Title: PE P-18:0_22:6

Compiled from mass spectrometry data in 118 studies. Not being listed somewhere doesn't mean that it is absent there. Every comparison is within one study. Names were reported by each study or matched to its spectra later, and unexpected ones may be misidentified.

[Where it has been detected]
blood plasma (Homo sapiens): 14 studies
blood serum (Mus musculus): 14 studies
liver (Mus musculus): 9 studies
blood serum (Homo sapiens): 7 studies
brain (Mus musculus): 6 studies
blood plasma (Mus musculus): 3 studies
cerebral cortex (Mus musculus): 2 studies
colon contents (Mus musculus): 2 studies
hippocampus (Mus musculus): 2 studies
heart (Mus musculus): 2 studies
longissimus dorsi muscle (Ovis aries): 2 studies
mesenteric adipose tissue (Sus scrofa): 2 studies
omental adipose tissue (Sus scrofa): 2 studies
subcutaneous adipose tissue (Sus scrofa): 2 studies
retroperitoneal adipose tissue (Sus scrofa): 2 studies
subcutaneous adipose tissue (Anser cygnoides): 1 study
visceral adipose tissue (Anser cygnoides): 1 study
coelomic fluid (Azumapecten farreri): 1 study
mammary epithelial cells (Bos taurus): 1 study
lung (Canis lupus familiaris): 1 study
lung (Canis lupus familiaris with Toxocara canis): 1 study
semen (Capra hircus): 1 study
brain (Eleutheronema tetradactylum): 1 study
intestine (Eleutheronema tetradactylum): 1 study
liver (Eleutheronema tetradactylum): 1 study
hepatopancreas (Eriocheir sinensis): 1 study
blood serum (Gallus gallus): 1 study
peripheral blood mononuclear cells (Homo sapiens): 1 study
HCT116 cells (Homo sapiens): 1 study
MOLT-4 cells (Homo sapiens): 1 study
ED cells (Homo sapiens): 1 study
MT-4 cells (Homo sapiens): 1 study
TL-Om1 cells (Homo sapiens): 1 study
NCI-H2452 cells (Homo sapiens): 1 study
iPSC-derived brain organoids (Homo sapiens): 1 study
HEC-1-B cells (Homo sapiens): 1 study
tear fluid (Homo sapiens): 1 study
Hep3B cells (Homo sapiens): 1 study
cortical organoids (Homo sapiens): 1 study
breast milk (Homo sapiens): 1 study
SH-SY5Y cells (Homo sapiens): 1 study
saliva (Homo sapiens): 1 study
urine (Homo sapiens): 1 study
gingiva (Homo sapiens): 1 study
oropharynx (Homo sapiens): 1 study
meningioma (Homo sapiens): 1 study
semen (Homo sapiens): 1 study
MRC-5 cells (Homo sapiens): 1 study
MRC-5 cells (Homo sapiens with Human betaherpesvirus 5): 1 study
regulatory T cells (Homo sapiens): 1 study
OVCAR-8 cells (Homo sapiens): 1 study
cerebral cortex (Homo sapiens): 1 study
corpus callosum (Homo sapiens): 1 study
PANC-1 cells (Homo sapiens): 1 study
SW1990 cells (Homo sapiens): 1 study
bone marrow-derived dendritic cells (Mus musculus): 1 study
EO771 cells (Mus musculus): 1 study
sperm (Mus musculus): 1 study
frontal lobe (Mus musculus): 1 study
skin wound (Mus musculus): 1 study
spleen B cells (Mus musculus): 1 study
colon (Mus musculus): 1 study
C2C12 cells (Mus musculus): 1 study
hepatocytes (Mus musculus): 1 study
intestinal contents (Mus musculus): 1 study
intestinal contents (Mus musculus with Escherichia coli): 1 study
testis (Mus musculus): 1 study
skin (Mus musculus): 1 study
inguinal white adipose tissue (Mus musculus): 1 study
gonadal white adipose tissue (Mus musculus): 1 study
retina (Mus musculus): 1 study
colon contents (Mus musculus with Trichinella spiralis): 1 study
articular cartilage (Mus musculus): 1 study
alveolar macrophages (Mus musculus): 1 study
subcutaneous adipose tissue (Ovis aries): 1 study
omental adipose tissue (Ovis aries): 1 study
mesenteric adipose tissue (Ovis aries): 1 study
retroperitoneal adipose tissue (Ovis aries): 1 study
tail adipose tissue (Ovis aries): 1 study
blood plasma (Rattus norvegicus): 1 study
blood serum (Rattus norvegicus): 1 study
left ventricle (Rattus norvegicus): 1 study
INS-1 cells (Rattus norvegicus): 1 study
cardiomyocytes (Rattus norvegicus): 1 study
inguinal white adipose tissue (Rattus norvegicus): 1 study
intestine (Seriola dumerili): 1 study
biceps femoris muscle (Sus scrofa): 1 study
oocytes (Sus scrofa): 1 study
abdominal subcutaneous adipose tissue (Sus scrofa): 1 study
perivascular adipose tissue (Sus scrofa): 1 study
bone marrow adipose tissue (Sus scrofa): 1 study
epicardial adipose tissue (Sus scrofa): 1 study
intermuscular adipose tissue (Sus scrofa): 1 study
mammary adipose tissue (Sus scrofa): 1 study
pericardial adipose tissue (Sus scrofa): 1 study
perirenal adipose tissue (Sus scrofa): 1 study
spleen-associated adipose tissue (Sus scrofa): 1 study
liver (Sus scrofa): 1 study
blood serum (Sus scrofa): 1 study
blubber (Tursiops truncatus): 1 study

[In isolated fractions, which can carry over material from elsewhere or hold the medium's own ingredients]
urine, extracellular vesicles (Homo sapiens): 1 study

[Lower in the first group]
human blood plasma; rheumatoid arthritis not responding to treatment vs healthy: 1.8x (n=10)
human blood plasma; FH-wildtype RCC vs no-tumor controls: 2.1x (n=10)
blood serum of mice; ketogenic diet vs control purified diet, at baseline (0 h): 3.5x (n=5)
blood serum of adult women; breast cancer vs healthy controls: 1.6x (n=27)
SV40 large T-immortalized mouse embryonic fibroblasts; TOFA (8 h) vs DMSO: 1.8x (n=3)
SV40 large T-immortalized mouse embryonic fibroblasts; TOFA plus erastin vs erastin alone (8 h): 1.7x (n=3)
human HCT116 colorectal cancer cells; ECI2 overexpression vs negative control vector: 1.6x (n=3)
human MRC-5 lung fibroblasts; PEX3 knockout vs non-targeting control, both uninfected: 2.4x (n=3)
human MRC-5 lung fibroblasts; PEX3 knockout vs non-targeting control, both HCMV-infected: 2.3x (n=3)
human SU-DHL-6 diffuse large B cell lymphoma cells; 1 µM IKE vs DMSO (24 h): 1.7x (n=3)